== Positive-mode LC-MS/MS survey of metabolites in mouse liver ==

Mice received either normal chow or a high-fat diet that induces fatty liver disease, and some high-fat-fed animals were also dosed orally with exosomes isolated from camel milk. Their livers were extracted in cold methanol and analysed by untargeted reverse-phase UHPLC-MS/MS in positive ion mode. The compounds annotated across all of these livers are listed together here.

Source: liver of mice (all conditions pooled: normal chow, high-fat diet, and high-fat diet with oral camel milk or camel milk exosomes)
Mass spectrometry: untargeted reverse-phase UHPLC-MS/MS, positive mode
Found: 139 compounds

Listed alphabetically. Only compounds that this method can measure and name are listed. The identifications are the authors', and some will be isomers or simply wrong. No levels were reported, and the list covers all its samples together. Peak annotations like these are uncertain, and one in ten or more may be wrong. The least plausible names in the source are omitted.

1-Methyladenosine
1-Methylhistidine
2-Methylbutyrylcarnitine
2-Oxoadipic acid
3-Hydroxy-3-methylglutaric acid
3-Hydroxyisovalerylcarnitine
4-Pyridoxic acid
5'-Methylthioadenosine
5-Hydroxylysine
Adenosine
ADMA
Ala-Glu
Ala-Leu
Ala-Pro
Arachidonic acid
Arginine
CAR 12:0
CAR 14:0
CAR 16:0
CAR 16:1
CAR 18:0
CAR 18:1
CAR 18:2
CAR 20:4
CAR 2:0
CAR 4:0
CAR 4:0;OH
CAR 6:0
CAR 8:0
Carnitine
Carnosine
Choline
Creatine
Dimethylglycine
FA 20:3
FA 22:4
FA 22:5
gamma-Glu-Cys
gamma-Glu-Leu
gamma-Glu-Val
gamma-Linolenic acid
Gln-Thr
Gln-Val
Glu-Pro
Glu-Val
Glucosamine
Glutamic acid
Glutarylcarnitine
Glutathione
Glutathione disulfide
Gly-Gln
Gly-Pro
Gly-Tyr
Gly-Val
Glycerophosphocholine
Guanidoacetic acid
Hexanoylglycine
Histidine
Homoarginine
Ile-Asp
Ile-Gln
Ile-Pro
Kynurenine
Leu-Arg
Leu-Asn
Leu-Ser
LPC 14:0
LPC 16:0
LPC 17:0
LPC 18:0
LPC 18:1
LPC 18:2
LPC 20:2
LPC 20:3
LPC 22:4
LPC 22:5
LPC O-16:0
LPC O-18:0
LPE 16:0
LPE 18:0
LPE 18:2
LPE 20:3
LPE 20:4
LPE 20:5
LPE 22:5
Lys-Gly
Lys-Leu
Lys-Lys
Lys-Pro
Lys-Val
Lysine
Methionine
MG 14:0
MG 16:1
MG 18:0
MG 18:1
MG 20:4
N-Acetylasparagine
N-Acetylaspartic acid
N1-Methyl-2-pyridone-5-carboxamide
N6,N6,N6-Trimethyllysine
N6-Acetyllysine
Nicotinamide
Ophthalmic acid
Ornithine
PC 16:0_16:0
PC 18:0_20:5
PC 18:1_18:1
PC O-16:0/20:4
PE 18:1_18:1
Phe-Gly
Phe-Phe
Phe-Pro
Phe-Ser
Phe-Thr
Phenylacetylglycine
Pro-Met
Pro-Pro
Pro-Ser
Pro-Trp
Pro-Tyr
Pro-Val
Pyridoxamine 5'-phosphate
S-Adenosylhomocysteine
S-Adenosylmethionine
SM 18:0;O2/16:0
Sphingosine
Stearoyl ethanolamide
Thiamine
Thr-Glu
Thr-Leu
Thr-Phe
Thr-Trp
Trp-Val
Tryptophan
Tyr-Val
Tyrosine
Val-Pro
Val-Val

Positive ionization favours basic and zwitterionic compounds. This list therefore holds a series of acylcarnitines, from acetylcarnitine to long-chain species; the long-chain ones carry fatty acids into mitochondria for beta-oxidation. It also includes methionine-cycle intermediates (S-adenosylmethionine and S-adenosylhomocysteine), glutathione in its reduced and oxidized forms, and many lysophosphatidylcholines.